## Hydroxyasparagine

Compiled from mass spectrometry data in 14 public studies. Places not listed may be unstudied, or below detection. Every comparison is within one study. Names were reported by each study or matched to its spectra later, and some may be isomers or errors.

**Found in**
- blood plasma (Homo sapiens); 6 studies
- blood serum (Homo sapiens); 2 studies
- blood serum (Mus musculus); 2 studies
- feces (Homo sapiens); 1 study
- pancreas (Homo sapiens); 1 study
- lens (Mus musculus); 1 study
- blood serum (Rattus norvegicus); 1 study

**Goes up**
- transplant recipients without GVHD (day 90) vs healthy sibling donors [human EDTA blood plasma from adults in HLA-identical sibling stem cell transplant pairs]: 1.5× (n=30)
- transplant recipients at acute GVHD onset vs healthy sibling donors [human EDTA blood plasma from adults in HLA-identical sibling stem cell transplant pairs]: 1.5× (n=26)